## Small molecules in low-temperature pork sausage after 12 days at 20 °C versus freshly cooked (negative-mode LC-MS)

Preservative-free pork belly sausages in natural porcine casing were steamed to 74 °C and stored at 20 °C and 50% humidity in air-permeable polyethylene bags. Sausages at the end of a 12-day storage period are compared with freshly cooked ones. The study identified Bacillus velezensis as the dominant bacterium during later storage and a likely spoilage indicator. Whole-sausage extracts were profiled by reversed-phase LC-MS/MS in negative ion mode.

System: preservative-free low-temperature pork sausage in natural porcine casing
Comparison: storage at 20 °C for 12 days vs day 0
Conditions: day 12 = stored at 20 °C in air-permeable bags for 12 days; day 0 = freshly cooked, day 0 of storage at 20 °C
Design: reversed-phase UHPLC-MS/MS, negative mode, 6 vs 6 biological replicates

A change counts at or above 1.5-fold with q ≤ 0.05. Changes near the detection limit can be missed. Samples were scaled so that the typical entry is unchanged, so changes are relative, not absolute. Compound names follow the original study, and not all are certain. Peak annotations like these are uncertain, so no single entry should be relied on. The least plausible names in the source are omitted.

Of 69 compounds tested, 27 were higher and 15 lower in “day 12” than in “day 0”.

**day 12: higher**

| metabolite | factor |
| --- | --- |
| Lys-Leu | 100-fold |
| Leu-Trp | 94-fold |
| Tyr-Phe | 68-fold |
| Phe-Phe | 27-fold |
| 6-Phosphogluconic acid | 24-fold |
| Leu-Leu | 23-fold |
| Trp-Phe | 18-fold |
| Val-Val | 12-fold |
| Val-Trp | 11-fold |
| Tyr-Thr | 8.2-fold |
| Leu-Val | 7.3-fold |
| gamma-Glu-Leu | 6.9-fold |
| Lys-Val | 5.8-fold |
| Leu-Gln | 5.2-fold |
| Thr-Asp | 3.6-fold |
| LPA 18:2 | 3.3-fold |
| Proline | 2.9-fold |
| Hydrocinnamic acid | 2.9-fold |
| Gly-Pro | 2.9-fold |
| Threonic acid | 2.8-fold |
| Xanthine | 2.5-fold |
| Val-Ser | 2.4-fold |
| Leu-Asn | 2.3-fold |
| Glycerol 3-phosphate | 1.9-fold |
| LPI 20:4 | 1.9-fold |
| Pentadecanoic acid | 1.8-fold |
| Fructose | 1.8-fold |

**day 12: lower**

| compound | factor |
| --- | --- |
| Citric acid | 6.8-fold |
| Caprylic acid | 4.5-fold |
| Pyrophosphate | 3-fold |
| S-Adenosylhomocysteine | 2.8-fold |
| Azelaic acid | 2.2-fold |
| FA 22:2 | 2-fold |
| Oleic acid | 2-fold |
| Glutamic acid | 1.9-fold |
| Xanthosine 5'-monophosphate | 1.8-fold |
| Glycerophosphoinositol | 1.7-fold |
| Phosphoenolpyruvic acid | 1.7-fold |
| 9-HODE | 1.6-fold |
| 3-Hydroxyanthranilic acid | 1.6-fold |
| Arachidonic acid | 1.6-fold |
| Dihomo-gamma-linolenic acid | 1.5-fold |

Short peptides such as Lys-Leu (about 100-fold), Leu-Trp and Tyr-Phe rise strongly, consistent with prolonged protein breakdown. Citric acid falls about 7-fold. Arachidonic acid, dihomo-gamma-linolenic acid, oleic acid and 9-HODE decline modestly. The six replicates per time point were drawn from five production batches, so they are not all independent.